Metabolites in leaves of the grass Bromus erectus (upright brome) from a grassland biodiversity experiment

Upright brome leaves were sampled at peak biomass from plots of the Jena Experiment, a German grassland biodiversity experiment with plots sown to 1 to 60 species. Frozen leaves were freeze-dried, extracted in aqueous methanol and analysed by untargeted reversed-phase LC-MS in positive mode. Plants from plots of different species richness are considered together.

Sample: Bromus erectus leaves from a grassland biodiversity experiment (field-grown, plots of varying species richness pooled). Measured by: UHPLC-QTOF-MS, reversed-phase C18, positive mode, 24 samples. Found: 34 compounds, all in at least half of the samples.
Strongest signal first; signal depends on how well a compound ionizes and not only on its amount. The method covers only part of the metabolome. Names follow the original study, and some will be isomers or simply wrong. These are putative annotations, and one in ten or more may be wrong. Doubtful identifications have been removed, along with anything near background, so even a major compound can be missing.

- Vicenin-1
- Tricin
- Quercetin 3-O-malonylglucoside
- Tricin 4'-O-(erythro-beta-guaiacylglyceryl) ether
- LPC 16:0
- Quinic acid
- Glutamic acid
- LPC 18:3
- Chrysoeriol
- LPE 18:2
- LPE 18:3
- Apigenin 7-glucuronide
- LPE 16:0
- Quercitrin
- 13-HOTrE
- Phenylacetic acid
- Tyrosine
- Aspartic acid
- Pantothenic acid
- Kaempferol 3-O-rutinoside
- Roseoside
- 3-O-Feruloylquinic acid
- Sinapoyl glucoside
- Adenine
- Ferulic acid
- Tiliroside
- Luteolin 7-glucoside
- LPE 18:0
- MGMG 18:2
- Pyridoxine
- gamma-Glu-Val
- Ile-Pro
- Ser-Ile
- Leu-Val

The flavone C-glycoside vicenin-1 and the grass flavone tricin, with its lignan ether, dominate the annotated signals. Flavonol glycosides of quercetin and kaempferol and the flavone chrysoeriol also appear. Annotations rest on in silico spectral matching and are putative.